Metabolites in rectal contents of long-lived, low-yielding dairy cows (negative-ion LC-MS)

Rectal contents were collected by hand from long-lived dairy cows whose milk yield stayed low over their productive life. Extracts were profiled by untargeted reverse-phase liquid chromatography–mass spectrometry in negative ion mode. Rectal contents are a mixture of undigested feed, hindgut microbes and host secretions such as bile.

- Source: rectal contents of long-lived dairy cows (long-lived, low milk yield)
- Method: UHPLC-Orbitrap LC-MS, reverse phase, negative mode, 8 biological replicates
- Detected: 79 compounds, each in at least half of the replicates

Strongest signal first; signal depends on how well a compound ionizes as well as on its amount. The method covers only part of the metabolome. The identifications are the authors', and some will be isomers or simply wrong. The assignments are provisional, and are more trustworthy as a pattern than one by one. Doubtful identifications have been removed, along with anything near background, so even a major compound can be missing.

rank	compound
1	Deoxycholic acid
2	12alpha-Hydroxy-3-oxo-5beta-cholanoic acid
3	Xanthine
4	Stercobilin
5	3-(3-Hydroxyphenyl)propanoic acid
6	Azelaic acid
7	LPE 16:0
8	Uridine
9	Deoxyguanosine
10	Glutaric acid
11	Guanosine
12	Kynurenic acid
13	LPE 18:1
14	Thymidine
15	4-Pyridoxic acid
16	Pyropheophorbide a
17	7-Ketodeoxycholic acid
18	Deoxyuridine
19	Glutamic acid
20	3-Methyl-2-oxovaleric acid
21	3-Hydroxybutyric acid
22	Succinic acid
23	Phenylalanine
24	Phenylpyruvic acid
25	2-Hydroxy-3-methylbutyric acid
26	N-Acetylglutamic acid
27	3-Hydroxymyristic acid
28	Ile-Pro
29	N-Acetylvaline
30	3-Hydroxybenzoic acid
31	Fructose
32	Malic acid
33	Hippuric acid
34	Pseudouridine
35	Biotin
36	2-Hydroxyisocaproic acid
37	4-Hydroxyphenyllactic acid
38	Pheophorbide A
39	2-Methylbutyrylglycine
40	Aspartic acid
41	Gly-Leu
42	Tryptophan
43	gamma-Glu-Leu
44	Adenosine
45	GMP
46	N-Acetylmethionine
47	Gln-Leu
48	Taurine
49	Threonine
50	3-Hydroxyphenylacetic acid
51	Glyceric acid
52	Ferulic acid
53	Glu-Val
54	Gly-Phe
55	N-Acetylleucine
56	Hypoxanthine
57	Ala-Val
58	Quinic acid
59	4-Hydroxyphenylpyruvic acid
60	N-Acetyltyrosine
61	Hydrocinnamic acid
62	N-Acetylornithine
63	Phenylacetylglycine
64	N-Acetylaspartic acid
65	Xanthosine
66	Glu-Tyr
67	UMP
68	N-Acetylphenylalanine
69	2-Hydroxyglutaric acid
70	Catechol
71	Glutamine
72	Valine
73	Glu-Thr
74	dCMP
75	IMP
76	Indolelactic acid
77	9,10-DiHOME
78	Creatine
79	Phenol sulfate

Secondary bile acids led by deoxycholic acid dominate, alongside stercobilin, a bacterial product of bilirubin breakdown, which together mark this as hindgut material shaped by microbial metabolism. Pyropheophorbide a and pheophorbide A are chlorophyll breakdown products from the forage diet. Microbial aromatic acids such as 3-(3-hydroxyphenyl)propanoic acid and several nucleosides are also prominent.